## 1-O-Galloylglucose

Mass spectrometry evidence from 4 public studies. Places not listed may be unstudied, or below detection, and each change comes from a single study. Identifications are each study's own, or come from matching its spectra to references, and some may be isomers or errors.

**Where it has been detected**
- leaf (Camellia sinensis)	1 study
- phloem (Populus tremula)	1 study
- berry (Ribes nigrum)	1 study

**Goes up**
- 90 vs 30 days after pollination — exocarp of developing Juglans mandshurica fruit — 2.7× (n=3)